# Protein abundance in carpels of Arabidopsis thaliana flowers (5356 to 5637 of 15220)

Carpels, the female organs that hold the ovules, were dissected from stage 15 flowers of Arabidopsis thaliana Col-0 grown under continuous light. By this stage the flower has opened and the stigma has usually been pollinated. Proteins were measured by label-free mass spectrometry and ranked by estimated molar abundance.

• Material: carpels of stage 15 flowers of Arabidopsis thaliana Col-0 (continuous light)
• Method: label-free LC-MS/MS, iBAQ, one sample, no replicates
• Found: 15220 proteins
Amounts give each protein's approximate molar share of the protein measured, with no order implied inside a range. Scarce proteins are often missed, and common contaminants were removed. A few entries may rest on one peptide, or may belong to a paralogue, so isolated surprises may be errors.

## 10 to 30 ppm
3BETAHSD/D1 (3beta-hydroxysteroid-dehydrogenase/decarboxylase isoform 1) [Q9FX01]; ABCB20 (ABC transporter B family member 20) [Q9M3B9]; ABCG36 (ABC transporter G family member 36) [Q9XIE2]; AGO3 (Protein argonaute 3) [Q9SHF2]; AHA2 (ATPase 2, plasma membrane-type) [P19456]; AHL5 (AT-hook motif nuclear-localized protein 5) [Q8GXB3]; AHP2 (Histidine-containing phosphotransfer protein 2) [Q9ZNV8]; ALIS3 (ALA-interacting subunit 3) [Q9SLK2]; AMT1-1 (Ammonium transporter 1 member 1) [P54144].
ANN4 (Annexin D4) [Q9ZVJ6]; AP5M (AP-5 complex subunit mu) [Q8W0Z6]; APE1L (DNA-(apurinic or apyrimidinic site) endonuclease) [Q5XF07]; ARP5 (Actin-related protein 5) [Q940Z2]; ARP6 (Actin-related protein 6) [Q8LGE3]; At1g03030 ((thale cress) hypothetical protein) [AT1G03030]; At1g03710 (Uncharacterized protein) [AT1G03710]; At1g09390 (GDSL esterase/lipase At1g09390) [O80522]; At1g12180 (14.7 kDa heat shock-like protein) [AT1G12180].
At1g12650 (rRNA biogenesis protein RRP36) [AT1G12650]; At1g14910 (Putative clathrin assembly protein At1g14910) [P94017]; At1g16705 (P300/CBP acetyltransferase-related protein-like protein) [AT1G16705]; At1g16810 ((thale cress) hypothetical protein) [AT1G16810]; At1g17130 (Splicing factor YJU2) [AT1G17130]; At1g20410 (tRNA pseudouridine(55) synthase) [AT1G20410]; At1g20430 (Uncharacterized protein) [AT1G20430]; At1g24610 ((thale cress) hypothetical protein) [AT1G24610]; At1g25510 (Eukaryotic aspartyl protease family protein) [AT1G25510].
At1g26740 (Large ribosomal subunit protein bL32m) [AT1G26740]; At1g27595 (Symplekin) [AT1G27595]; At1g30710 (Berberine bridge enzyme-like 9) [Q9SA86]; At1g31310 (At1g31310) [AT1G31310]; At1g33600 (Leucine-rich repeat (LRR) family protein) [AT1G33600]; AT1G34350; At1g44130 (Aspartic proteinase Asp1) [AT1G44130]; At1g50570 (At1g50570) [AT1G50570]; At1g52270 (Uncharacterized protein F19K6.11) [AT1G52270].
At1g52540 (non-specific serine/threonine protein kinase) [AT1G52540]; At1g53430 (Probable LRR receptor-like serine/threonine-protein kinase At1g53430) [C0LGG8]; At1g55840 (At1g55840/F14J16_2) [AT1G55840]; At1g56423 (Uncharacterized protein) [AT1G56423]; At1g64185 ((thale cress) hypothetical protein) [AT1G64185]; At1g64950 (Cytochrome P450) [AT1G64950]; At1g71790 (F-actin-capping protein subunit beta) [Q9M9G7]; At1g72020 (TonB-dependent heme receptor A) [AT1G72020]; At1g72090 (Threonylcarbamoyladenosine tRNA methylthiotransferase) [AT1G72090].
At1g72410 (COP1-interacting protein-like protein) [AT1G72410]; At1g73460 (Uncharacterized protein At1g73460) [AT1G73460]; At1g73820 (RNA polymerase II subunit A C-terminal domain phosphatase SSU72) [AT1G73820]; At1g78800 (Alpha-1,3/1,6-mannosyltransferase ALG2) [AT1G78800]; AT2G01710; At2g04031 (Prolamin-like protein (DUF784)) [AT2G04031]; At2g21190 (ER lumen protein retaining receptor family protein) [AT2G21190]; At2g21960 (Expressed protein) [AT2G21960]; At2g24330 (Uncharacterized protein At2g24330) [Q9ZQ34].
At2g28360 (SIT4 phosphatase-associated family protein) [AT2G28360]; At2g30105 (LRR repeats and ubiquitin-like domain-containing protein At2g30105) [P0C895]; At2g30170 (Probable protein phosphatase 2C 26) [O64730]; At2g31240 (Putative kinesin light chain) [AT2G31240]; At2g32850 (non-specific serine/threonine protein kinase) [AT2G32850]; At2g36480 (Uncharacterized protein At2g36480) [AT2G36480]; At2g43720 (FAM136A-like protein (DUF842)) [AT2G43720]; At2g44710 (RNA-binding (RRM/RBD/RNP motifs) family protein) [AT2G44710]; At2g46420 (At2g46420/F11C10.11) [AT2G46420].
At2g46780 (RRM domain-containing protein) [AT2G46780]; At3g02510 (Regulator of chromosome condensation (RCC1) family protein) [AT3G02510]; At3g02710 (ARM repeat superfamily protein) [AT3G02710]; At3g03940 (Putative casein kinase) [AT3G03940]; At3g04480 (Diphthine--ammonia ligase) [AT3G04480]; At3g05180 (GDSL esterase/lipase At3g05180) [Q9MAA1]; At3g05520 (F-actin-capping protein subunit alpha) [O82631]; At3g07460 (Transmembrane protein) [AT3G07460]; At3g07470 (DUF538 family protein) [AT3G07470].
At3g07810 (Putative RNA-binding protein) [AT3G07810]; At3g08947 (ARM repeat superfamily protein) [AT3G08947]; At3g10780 (Transmembrane emp24 domain-containing protein p24delta6) [F4J4Y0]; At3g13224 (Uncharacterized protein At3g13224) [AT3G13224]; At3g15610 (Serine-threonine kinase receptor-associated protein) [AT3G15610]; At3g15810 (Protein LURP-one-related 12) [Q9LVZ8]; At3g17350 (non-specific serine/threonine protein kinase) [AT3G17350]; At3g19740 (P-loop containing nucleoside triphosphate hydrolases superfamily protein) [AT3G19740]; At3g28670 (At3g28670) [AT3G28670].
At3g42630 (Pentatricopeptide repeat-containing protein At3g42630) [Q9M2A1]; At3g46100 (Histidine--tRNA ligase, chloroplastic/mitochondrial) [O82413]; At3g51100 (Altered inheritance of mitochondria protein) [AT3G51100]; At3g51890 (Clathrin light chain 3) [F4J5M9]; At3g54826 (DNL-type domain-containing protein) [AT3G54826]; At3g59630 (2-(3-amino-3-carboxypropyl)histidine synthase subunit 2) [AT3G59630]; At3g60440 (Phosphoglycerate mutase family protein) [AT3G60440]; At3g61370 (Uncharacterized protein) [AT3G61370]; At4g10300 ((S)-ureidoglycine aminohydrolase cupin domain-containing protein) [AT4G10300].
At4g14276 (Defensin-like protein 21) [P0CAX9]; At4g14385 (Chromatin modification-related protein MEAF6) [AT4G14385]; At4g16510 (YbaK/aminoacyl-tRNA synthetase-associated domain-containing protein) [AT4G16510]; At4g16695 (Transmembrane protein) [AT4G16695]; AT4G17010; At4g20325 (Ribonuclease H2 subunit B) [AT4G20325]; AT4G20760; At4g23490 (AT4G23490 protein) [AT4G23490]; At4g24290 (MACPF domain-containing protein At4g24290) [Q9STW5].
At4g31530 (NAD(P)-binding domain-containing protein) [AT4G31530]; At4g32680 (Transmembrane protein) [AT4G32680]; At4g33540 (Metallo-beta-lactamase family protein) [AT4G33540]; At4g35320 ((thale cress) hypothetical protein) [AT4G35320]; At5g01210 (AT5g01210/F7J8_190) [AT5G01210]; AT5G05060; At5g05360 (At5g05360) [AT5G05360]; At5g06120 (ARM repeat superfamily protein) [AT5G06120]; At5g09270 ((thale cress) hypothetical protein) [AT5G09270].
AT5G09840; At5g10950 (Tudor/PWWP/MBT superfamily protein) [AT5G10950]; At5g11420 (BIIDXI-like protein At5g11420) [Q9LYE7]; At5g11580 (Regulator of chromosome condensation (RCC1) family protein) [AT5G11580]; At5g13260 (Coiled-coil domain-containing protein SCD2) [AT5G13260]; At5g16950 (Uncharacterized protein) [AT5G16950]; At5g17190 (Endoplasmic reticulum transmembrane protein) [AT5G17190]; AT5G17900; At5g19300 (At5g19300) [AT5G19300].
At5g22040 (At5g22040) [AT5G22040]; AT5G22970; At5g35680 (Eukaryotic translation initiation factor 4C) [AT5G35680]; At5g36540 (ECA1 gametogenesis related family protein) [AT5G36540]; AT5G38720; At5g39590 ((thale cress) hypothetical protein) [AT5G39590]; At5g47540 (Putative MO25-like protein At5g47540) [Q9FGK3]; At5g50030 ((thale cress) hypothetical protein) [AT5G50030]; AT5G50340.
At5g58190 (YTH domain-containing family protein) [AT5G58190]; At5g58410 (E3 ubiquitin-protein ligase listerin) [Q9FGI1]; At5g60615 (Putative defensin-like protein 274) [Q2V2W7]; At5g64650 (50S ribosomal protein L17) [AT5G64650]; At5g66330 (Leucine-rich repeat (LRR) family protein) [AT5G66330]; ATEXO70D2 [AT1G54090]; ATG18A (Autophagy-related protein 18a) [Q93VB2]; ATJ13 (Chaperone protein dnaJ 13) [Q39079]; BGAL1 (Beta-galactosidase 1) [Q9SCW1].
BHP (Serine/threonine-protein kinase 12) [Q93Z30]; BUB3.3 (Mitotic checkpoint protein BUB3.3) [F4I241]; BZIP30 (bZIP transcription factor 30) [Q9SIG8]; CBL3 (Calcineurin B-like protein 3) [Q8LEM7]; CDC25 (Dual specificity phosphatase Cdc25) [Q8GY31]; CDC48E (Cell division control protein 48 homolog E) [Q9LZF6]; CID4 (Polyadenylate-binding protein-interacting protein 4) [Q94AM9]; CLPR2 (ATP-dependent Clp protease proteolytic subunit-related protein 2, chloroplastic) [Q9XJ36]; CML42 (Calcium-binding protein CML42) [Q9SVG9].
COAD (Phosphopantetheine adenylyltransferase) [Q9ZPV8]; COIL (Coilin) [Q8RWK8]; CPK8 (Calcium-dependent protein kinase 8) [Q42438]; CPSF30 (30-kDa cleavage and polyadenylation specificity factor 30) [A9LNK9]; CRK42 (Cysteine-rich receptor-like protein kinase 42) [Q9FNE1]; CRRSP55 (Cysteine-rich repeat secretory protein 55) [Q9LV60]; CYCL1-1 (Cyclin-L1-1) [Q8RWV3]; CYCT1-5 (Cyclin-T1-5) [Q9FKE6]; CYP63 (Peptidyl-prolyl cis-trans isomerase CYP63) [Q9LY75].
CYP71B28 (Cytochrome P450 71B28) [Q9SAE3]; DBR4 (Double-stranded RNA-binding protein 4) [Q8H1D4]; DGD2 (Digalactosyldiacylglycerol synthase 2, chloroplastic) [Q8W1S1]; DMT1 (DNA (cytosine-5)-methyltransferase 1) [P34881]; ECH (Golgi apparatus membrane protein-like protein ECHIDNA) [Q8LEK2]; EDA7 [AT3G56990]; ELP5 (Elongator complex protein 5) [F4IQJ2]; ESD4 (Ubiquitin-like-specific protease ESD4) [Q94F30]; FDM5 (Factor of DNA methylation 5) [Q9SAI1].
FGT1 (Protein FORGETTER 1) [F4IF36]; FKBP20-2 (Peptidyl-prolyl cis-trans isomerase FKBP20-2, chloroplastic) [Q0WRJ7]; FLA16 (Fasciclin-like arabinogalactan protein 16) [Q8RWC5]; FMOGS-OX5 (Flavin-containing monooxygenase FMO GS-OX5) [A8MRX0]; FTSH10 (ATP-dependent zinc metalloprotease FTSH 10, mitochondrial) [Q8VZI8]; FTSHI2 (Probable inactive ATP-dependent zinc metalloprotease FTSHI 2, chloroplastic) [A8MPR5]; FTSHI4 (Probable inactive ATP-dependent zinc metalloprotease FTSHI 4, chloroplastic) [F4KF14]; GLCAT14A (Beta-glucuronosyltransferase GlcAT14A) [Q9FLD7]; GPT [AT2G41490].
GRIP (Protein GRIP) [Q8S2T0]; GRXC1 (Glutaredoxin-C1) [Q8L8T2]; HEMA1 (Glutamyl-tRNA reductase 1, chloroplastic) [P42804]; HHT1 (Omega-hydroxypalmitate O-feruloyl transferase) [Q94CD1]; HST (Shikimate O-hydroxycinnamoyltransferase) [Q9FI78]; HY2 (Phytochromobilin:ferredoxin oxidoreductase, chloroplastic) [Q9SR43]; IAR1 (IAA-alanine resistance protein 1) [Q9M647]; ICP55 (Intermediate cleaving peptidase 55, mitochondrial) [F4HZG9]; ILL6 (IAA-amino acid hydrolase ILR1-like 6) [Q8VYX0].
IRK (Probable LRR receptor-like serine/threonine-protein kinase IRK) [Q9LY03]; KIN14A (Kinesin-like protein KIN-14A) [Q9LX99]; KIN5D (Kinesin-like protein KIN-5D) [Q9LZU5]; KTI12 (Protein KTI12 homolog) [Q9LMH0]; LCAT3 (Phospholipase A(1) LCAT3) [Q93V61]; LECRK41 (L-type lectin-domain containing receptor kinase IV.1) [O80939]; LLG1 (GPI-anchored protein LLG1) [Q9FKT1]; LPEAT1 (Lysophospholipid acyltransferase LPEAT1) [Q8L7R3]; MAP65-6 (65-kDa microtubule-associated protein 6) [Q9SIS3].
MAP70.4 (Microtubule-associated protein 70-4) [Q9LQU7]; MED8 (Mediator of RNA polymerase II transcription subunit 8) [Q4V3C1]; MLO1 (MLO-like protein 1) [O49621]; MNS2 (Mannosyl-oligosaccharide 1,2-alpha-mannosidase MNS2) [Q8H116]; MOS1 (Protein MODIFIER OF SNC1 1) [Q9SB63]; MPK16 (Mitogen-activated protein kinase 16) [Q8W4J2]; MRE11 (Double-strand break repair protein MRE11) [Q9XGM2]; MS3 (5-methyltetrahydropteroyltriglutamate--homocysteine methyltransferase 3, chloroplastic) [Q0WNZ5]; MUB3 (Membrane-anchored ubiquitin-fold protein 3) [Q9SW27].
NADK3 (NADH kinase) [Q500Y9]; NAKR1 (Protein SODIUM POTASSIUM ROOT DEFECTIVE 1) [Q8LDS4]; NAT12 (Nucleobase-ascorbate transporter 12) [Q3E7D0]; NHL10 (NDR1/HIN1-like protein 10) [Q9SJ52]; NIC1 (Nicotinamidase 1) [Q8S8F9]; NIFU5 (NifU-like protein 5, mitochondrial) [Q9C8J2]; NLE1 (Notchless protein homolog) [Q9FLX9]; NOC3 (Nucleolar complex-associated protein 3) [F4IDJ0]; NPF1.1 (Protein NRT1/ PTR FAMILY 1.1) [Q8LPL2].
NPY5 (Phototropic-responsive NPH3 family protein NPY5) [Q0WL52]; NRPB6A (DNA-directed RNA polymerases II, IV and V subunit 6A) [Q9FJ98]; NRPE5A (DNA-directed RNA polymerase V subunit 5A) [Q9M1J2]; NUDT26 (Nudix hydrolase 26, chloroplastic) [Q9CAF2]; OBGL (GTP-binding protein OBGC, chloroplastic) [Q8L7L0]; OEP24A (Outer envelope pore protein 24A, chloroplastic) [Q1H5C9]; OFUT30 (O-fucosyltransferase 30) [Q1JPM5]; OMA1 (Mitochondrial metalloendopeptidase OMA1) [Q9FLI5]; ORP4B (Oxysterol-binding protein-related protein 4B) [Q9SW00].
PA200 (Proteasome activator subunit 4) [F4JC97]; PAO (Pheophorbide a oxygenase, chloroplastic) [Q9FYC2]; PAT13 (Probable protein S-acyltransferase 13) [Q94C49]; PBL11 (Probable serine/threonine-protein kinase PBL11) [P43293]; PCMP-E80 (Pentatricopeptide repeat-containing protein At3g28660) [Q9LJI9]; PDF2 (Homeobox-leucine zipper protein PROTODERMAL FACTOR 2) [Q93V99]; PDF3.1 (Defensin-like protein 181) [P82789]; PFD3 (Prefoldin subunit 3) [P57741]; PIP2-3 (Aquaporin PIP2-3) [P30302].
PME31 (Pectinesterase 31) [Q9LVQ0]; PMEI3 (Pectinesterase inhibitor 3) [Q84WE4]; PNP2 (Polyribonucleotide nucleotidyltransferase 2, mitochondrial) [Q9S7G6]; POX1 (Proline dehydrogenase 1, mitochondrial) [P92983]; PPC6-1 (Probable protein phosphatase 2C 33) [Q9M8R7]; PRMT6 (Probable protein arginine N-methyltransferase 6) [Q08A71]; PRS3 (Ribose-phosphate pyrophosphokinase 3, chloroplastic) [Q93Z66]; PTAC5 (Protein disulfide isomerase pTAC5, chloroplastic) [A1A6M1]; QRT3 (Polygalacturonase QRT3) [O49432].
QUA2 (Probable pectin methyltransferase QUA2) [Q9C9Q8]; RABA4B (Ras-related protein RABA4b) [Q9SMQ6]; RBOHD (Respiratory burst oxidase homolog protein D) [Q9FIJ0]; REIL1 (Cytoplasmic 60S subunit biogenesis factor REI1 homolog 1) [Q8H1G5]; RFK1 (Probable LRR receptor-like serine/threonine-protein kinase At1g29720) [Q9ASQ6]; RGLG1 (E3 ubiquitin-protein ligase RGLG1) [Q9SS90]; RH10 (DEAD-box ATP-dependent RNA helicase 10) [Q8GY84]; RH18 (DEAD-box ATP-dependent RNA helicase 18) [Q9FLB0]; RPA3B (Replication protein A 14 kDa subunit B) [Q6NLG7].
RPI2 (Probable ribose-5-phosphate isomerase 2) [Q9ZU38]; RPP8 (Disease resistance protein RPP8) [Q8W4J9]; RPS17C (Small ribosomal subunit protein eS17x) [Q9SQZ1]; RPS26A (Small ribosomal subunit protein eS26y) [P49206]; RPSaB (Small ribosomal subunit protein uS2y) [Q8H173]; RZ1B (Glycine-rich RNA-binding protein RZ1B) [O22703]; SAE1A (SUMO-activating enzyme subunit 1A) [Q8VY78]; SBT2.2 (Subtilisin-like protease SBT2.2) [Q9SUN6]; SBT4.6 (Subtilisin-like protease SBT4.6) [Q9STF7].
SCL5 (Scarecrow-like protein 5) [Q8H125]; SECE1 (Preprotein translocase subunit SECE1) [O23342]; SKL2 (Probable inactive shikimate kinase like 2, chloroplastic) [O82290]; SLK2 (Probable transcriptional regulator SLK2) [Q94BP0]; SOQ1 (Protein SUPPRESSOR OF QUENCHING 1, chloroplastic) [Q8VZ10]; SPS2 (Probable sucrose-phosphate synthase 2) [Q9FY54]; SUF4 (Protein SUPPRESSOR OF FRI 4) [Q9C5G0]; SUVR5 (Histone-lysine N-methyltransferase SUVR5) [O64827]; TAF10 (Transcription initiation factor TFIID subunit 10) [O04173].
TCP8 (Transcription factor TCP8) [Q9C518]; TFCD (Tubulin-folding cofactor D) [Q8L5R3]; TFIIB2 (Transcription initiation factor IIB-2) [Q9SS44]; THO2 (THO complex subunit 2) [F4IAT2]; TOL6 (TOM1-like protein 6) [O80910]; TPS24 (Beta-myrcene/(E)-beta-ocimene synthase 2, chloroplastic) [Q9LRZ6]; TRB1 (Telomere repeat-binding factor 1) [Q8VWK4]; TTM1 (Inorganic pyrophosphatase TTM1) [Q9C9B9]; UBL5 (Ubiquitin-like protein 5) [Q9FGZ9].
UGT71C4 (Flavonol 3-O-glucosyltransferase UGT71C4) [Q9LML6]; UGT74D1 (UDP-glycosyltransferase 74D1) [Q9SKC5]; UNE12 (Transcription factor UNE12) [O22768]; VAMP724 (Vesicle-associated membrane protein 724) [O23429]; VIII-1 (Myosin-1) [Q9LHE9]; VIP4 (Protein LEO1 homolog) [Q9FNQ0]; VPS45 (Vacuolar protein sorting-associated protein 45 homolog) [O49048]; VPS9A (Vacuolar protein sorting-associated protein 9A) [Q9LT31]; XPO1B (Protein EXPORTIN 1B) [F4IZR5].
XTH22 (Xyloglucan endotransglucosylase/hydrolase protein 22) [Q38857]; YBEY (Endoribonuclease YBEY, chloroplastic) [Q8L5Z4]; ZFN1 (Zinc finger CCCH domain-containing protein 33) [Q8GXX7].